O-Acetylserine

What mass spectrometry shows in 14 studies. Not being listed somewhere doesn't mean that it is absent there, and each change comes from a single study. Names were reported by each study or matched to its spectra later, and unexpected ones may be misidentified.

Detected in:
- cultured cells (Escherichia coli) — 2 studies
- cell suspension culture (Arabidopsis thaliana) — 1 study
- root (Arabidopsis thaliana) — 1 study
- cultured cells (Bacillus siamensis) — 1 study
- mesophyll cells (Brassica napus) — 1 study
- shoot (Brassica napus) — 1 study
- cultured cells (Chromochloris zofingiensis) — 1 study
- root (Glycine max) — 1 study
- leaf (Hordeum vulgare) — 1 study
- feces (Mus musculus) — 1 study
- cultured cells (Saccharomyces cerevisiae) — 1 study
- cultured cells (Staphylococcus aureus) — 1 study

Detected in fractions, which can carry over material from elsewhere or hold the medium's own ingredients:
- cultured cells, culture medium (Streptomyces sp. HU2014) — 1 study

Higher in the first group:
- 42 °C vs 37 °C, both on glucose — Escherichia coli K-12 cells grown in shake flasks — 2.2× (n=3)

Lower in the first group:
- stationary phase (1 d) vs exponential phase, on glucose — Escherichia coli K-12 cells grown in shake flasks — 10× (n=3)
- stationary phase (3 d) vs exponential phase, on glucose — Escherichia coli K-12 cells grown in shake flasks — 9.1× (n=3)